Escherichia coli BW25113 metabolites during growth on mannose compared with glucose

Escherichia coli K-12 strain BW25113 was grown in M9 minimal medium with mannose or glucose as the sole carbon source and harvested in exponential phase. Mannose is taken up by a phosphotransferase system as mannose 6-phosphate and isomerized to fructose 6-phosphate. Metabolites were quantified by targeted LC-MS/MS against a 13C-labelled E. coli extract.

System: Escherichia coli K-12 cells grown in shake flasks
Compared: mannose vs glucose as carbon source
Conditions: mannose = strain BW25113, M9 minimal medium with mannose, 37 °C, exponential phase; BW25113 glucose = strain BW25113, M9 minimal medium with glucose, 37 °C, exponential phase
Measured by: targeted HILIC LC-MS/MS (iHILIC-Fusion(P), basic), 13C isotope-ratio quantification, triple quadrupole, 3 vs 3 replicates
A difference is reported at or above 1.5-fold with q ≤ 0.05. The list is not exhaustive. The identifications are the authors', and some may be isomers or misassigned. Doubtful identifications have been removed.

Of 74 compounds tested, 4 were higher and 5 lower in “mannose” than in “BW25113 glucose”.

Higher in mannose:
compound	factor
Pantothenic acid	3.1×
Pyridoxamine	2.2×
Ketoleucine	1.7×
SAICAR	1.6×

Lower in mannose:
name	factor
Pentose phosphate	3.4×
Isopentenyl pyrophosphate or Dimethylallyl pyrophosphate	2.4×
Glucosamine phosphate	2.3×
Deoxyribose phosphate	2×
Glycine	1.6×

Pentose phosphate, deoxyribose phosphate and glucosamine phosphate are lower on mannose, while pantothenate and pyridoxamine are higher.